Nicotinic acid mononucleotide

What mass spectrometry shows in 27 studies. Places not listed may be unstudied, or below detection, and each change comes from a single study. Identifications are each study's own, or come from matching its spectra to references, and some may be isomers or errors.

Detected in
liver (Mus musculus): 4 studies
feces (Mus musculus): 3 studies
cultured cells (Enterococcus faecalis): 1 study
cultured cells (Escherichia coli): 1 study
feces (Felis catus): 1 study
HK-2 cells (Homo sapiens): 1 study
urine (Homo sapiens): 1 study
mycelium (Kitasatospora aureofaciens): 1 study
cultured cells (Klebsiella pneumoniae): 1 study
cultured cells (Komagataella phaffii): 1 study
heart left ventricle (Mus musculus): 1 study
NIH-3T3 cells (Mus musculus): 1 study
grain (Oryza sativa): 1 study
cultured cells (Prochlorococcus marinus): 1 study
cecal content (Rattus norvegicus): 1 study
cultured cells (Saccharomyces cerevisiae): 1 study
cultured cells (Salmonella enterica): 1 study
cultured cells (Synechococcus sp.): 1 study
cultured cells (Yarrowia lipolytica): 1 study
supragingival dental plaque (microbial community with Homo sapiens): 1 study

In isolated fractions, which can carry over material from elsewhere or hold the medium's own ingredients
cultured cells, culture medium (Akkermansia muciniphila): 1 study
cultured cells, extracellular vesicles (Alicyclobacillus acidoterrestris): 1 study
cultured cells, extracellular vesicles (Bacillus subtilis): 1 study

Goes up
Escherichia coli K-12 cells grown in shake flasks; fumarate vs glucose as carbon source: 2.2-fold (n=3)
Escherichia coli K-12 cells grown in shake flasks; succinate vs glucose as carbon source: 2.3-fold (n=3)

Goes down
Escherichia coli K-12 cells grown in shake flasks; stationary phase (1 d) vs exponential phase, on glucose: 5.4-fold (n=3)
Escherichia coli K-12 cells grown in shake flasks; stationary phase (3 d) vs exponential phase, on glucose: 33-fold (n=3)
feces of female C57BL/6J mice; antibiotic treatment vs untreated: quantified only in control (n=8)